Methylguanosine

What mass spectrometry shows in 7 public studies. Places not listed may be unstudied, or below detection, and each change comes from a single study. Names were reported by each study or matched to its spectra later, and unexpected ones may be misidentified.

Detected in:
• urine (Homo sapiens); 2 studies
• blood plasma (Homo sapiens); 1 study
• liver (Mus musculus); 1 study
• cultured cells (Schizosaccharomyces pombe); 1 study
• grain (Triticum aestivum); 1 study

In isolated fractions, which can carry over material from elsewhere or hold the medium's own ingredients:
• HepG2 cells, culture medium (Homo sapiens); 1 study

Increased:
• 0.02% glucose (starvation) vs 2% glucose, in Schizosaccharomyces pombe 972 h- cells grown in EMM2 minimal medium: 2.7× (n=3)
• 0.03% glucose vs 2% glucose, in Schizosaccharomyces pombe 972 h- cells grown in EMM2 minimal medium: 5.6× (n=3)
• 0.04% glucose vs 2% glucose, in Schizosaccharomyces pombe 972 h- cells grown in EMM2 minimal medium: 5.3× (n=3)
• 0.08% glucose vs 2% glucose, in Schizosaccharomyces pombe 972 h- cells grown in EMM2 minimal medium: 2.8× (n=3); this study has 2 more such comparisons
• 72 h vs 0 h of medium conditioning by cells, in culture medium of human HepG2 cells: 4× (n=3, technical repeats)

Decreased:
• 0% glucose (fasting) vs 2% glucose, in Schizosaccharomyces pombe 972 h- cells grown in EMM2 minimal medium: 2.2× (n=3)